# Metabolite changes in human Hep-G2 cells after 2 h of mevastatin (reversed-phase, positive mode)

Hep-G2 human hepatoblastoma cells received 77.5 µM mevastatin, a concentration chosen to be just subtoxic, or the DMSO vehicle, for 2 h. Mevastatin is a statin that inhibits HMG-CoA reductase, the rate-limiting enzyme of the mevalonate pathway leading to cholesterol and isoprenoids. Cell extracts were measured by reversed-phase LC-MS in positive ion mode.

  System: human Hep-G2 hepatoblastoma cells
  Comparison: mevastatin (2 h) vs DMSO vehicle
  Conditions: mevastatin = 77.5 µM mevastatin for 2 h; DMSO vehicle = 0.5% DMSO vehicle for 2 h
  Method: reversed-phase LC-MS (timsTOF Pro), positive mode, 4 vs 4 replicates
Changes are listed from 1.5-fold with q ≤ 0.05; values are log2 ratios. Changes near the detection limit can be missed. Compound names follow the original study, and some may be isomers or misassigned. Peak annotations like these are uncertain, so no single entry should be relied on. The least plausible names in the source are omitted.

Of 78 compounds compared, 11 were higher and 6 lower in “mevastatin” than in “DMSO vehicle”.

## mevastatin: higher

| name | log2 ratio | same direction in | q |
| --- | --- | --- | --- |
| CAR 2:0 | +2.1 | 4/4 | 1e-06 |
| CAR 16:0 | +2.0 | 4/4 | 4e-05 |
| CAR 14:0 | +1.8 | 4/4 | 0.03 |
| CAR 18:1 | +1.7 | 4/4 | 2e-05 |
| Glu-Phe | +1.1 | 4/4 | 4e-05 |
| gamma-Glu-Leu | +0.7 | 4/4 | 0.0002 |
| Cer 18:1;O2/14:0 | +0.7 | 3/3 | 0.03 |
| Hydroxyindoleacetic acid | +0.7 | 4/4 | 0.0006 |
| Glu-Tyr | +0.7 | 4/4 | 0.0003 |
| Pantothenic acid | +0.6 | 4/4 | 0.0004 |
| 2-Methylbutyrylcarnitine | +0.6 | 4/4 | 0.004 |

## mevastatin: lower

| metabolite | log2 ratio | same direction in | q |
| --- | --- | --- | --- |
| LPE 16:0 | -1.3 | 4/4 | 0.001 |
| LPE 18:1 | -0.9 | 4/4 | 0.002 |
| LPE 18:0 | -0.9 | 4/4 | 0.0005 |
| CAR 3:0 | -0.8 | 4/4 | 0.0003 |
| Phe-Glu | -0.7 | 4/4 | 0.02 |
| Glutathione disulfide | -0.6 | 4/4 | 0.002 |

Changes are modest: acylcarnitines (CAR 2:0, 14:0, 16:0, 18:1) rise and several lysophosphatidylethanolamines fall. The same overall pattern of change appears as strongly or more so with unrelated mitochondrial and redox toxicants. It likely reflects general cellular stress rather than a specific block of sterol synthesis.